## Metabolites in human spot urine from an ageing and dementia cohort, reversed-phase LC-MS negative ion mode

Baseline spot urine was collected from older adults enrolled in a European study of cognitive decline. The cohort included people with Alzheimer's disease, people with amnestic mild cognitive impairment and cognitively unaffected controls, and all of them are considered together here. The samples were profiled by reversed-phase liquid chromatography–mass spectrometry in negative ion mode, which favours acidic compounds such as organic acids, glucuronides and sulfates.

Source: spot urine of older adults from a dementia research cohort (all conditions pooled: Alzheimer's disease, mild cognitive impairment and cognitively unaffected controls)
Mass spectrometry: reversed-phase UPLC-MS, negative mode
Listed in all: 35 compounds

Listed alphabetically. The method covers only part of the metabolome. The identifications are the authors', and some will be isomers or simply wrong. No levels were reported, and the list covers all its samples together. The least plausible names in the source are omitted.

1,7-Dimethyluric acid
3,5-Dihydroxybenzoic acid
3-Hydroxyhippuric acid
4-Hydroxybenzoic acid
4-Hydroxyhippuric acid
4-Hydroxyphenylacetic acid
Acetaminophen glucuronide
Azelaic acid
cis-Aconitic acid
Citraconic acid
Dehydroepiandrosterone sulfate
Glucuronic acid
Homovanillic acid
Hypoxanthine
Indolelactic acid
Indoxyl glucuronide
Isocitric acid
Methylsuccinic acid
N-Acetylarginine
N-Acetylaspartic acid
N-Acetylglutamine
N-Acetylneuraminic acid
Pantothenic acid
Phenylacetylglycine
Phenylalanine
Phenyllactic acid
Pimelic acid
Salicylic acid
Suberic acid
Tricarballylic acid
Tyrosine
Uric acid
Uridine
Xanthine
Xanthosine

Many of the names are acidic products of diet, gut microbes and host metabolism. These include hydroxyhippuric acids, phenylacetylglycine, indoxyl glucuronide and phenolic acids, purine breakdown products such as uric acid, xanthine and hypoxanthine, and citric acid cycle intermediates such as cis-aconitic and isocitric acid. Acetaminophen glucuronide, salicylic acid and the caffeine metabolite 1,7-dimethyluric acid probably reflect medication and coffee or tea intake rather than endogenous metabolism.